## Early milk lipids of mouse dams with or without fatty liver disease, by offspring outcome

Mouse dams with metabolic dysfunction-associated steatotic liver disease (MASLD, fatty liver linked to metabolic dysfunction) were compared with control dams. MASLD dams were split by whether their litters were classified as impaired or resilient in the study's work on neonatal ketone supply and later memory. Milk from the first three days of lactation was pooled per dam and its lipids profiled by reversed-phase LC-MS.

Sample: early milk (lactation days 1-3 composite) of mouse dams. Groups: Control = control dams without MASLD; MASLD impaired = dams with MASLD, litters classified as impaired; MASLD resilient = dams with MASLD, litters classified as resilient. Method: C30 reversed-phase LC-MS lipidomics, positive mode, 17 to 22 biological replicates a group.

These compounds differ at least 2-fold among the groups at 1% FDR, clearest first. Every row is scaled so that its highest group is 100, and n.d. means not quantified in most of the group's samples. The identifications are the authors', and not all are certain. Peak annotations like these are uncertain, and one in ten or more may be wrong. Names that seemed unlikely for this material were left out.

name	Control	MASLD impaired	MASLD resilient
TG 18:0_18:1_18:3	100	22	18
TG 12:0_14:0_14:1	36	100	89
PS 18:1_18:1	46	100	92
DG 8:0_18:2	100	46	48
Cer 18:1;O2/18:0	100	51	44

The MASLD groups resemble each other and differ from controls. TG 18:0_18:1_18:3 is highest in control milk and falls to about a fifth of that level in both MASLD groups. TG 12:0_14:0_14:1 and PS 18:1_18:1 show the opposite pattern.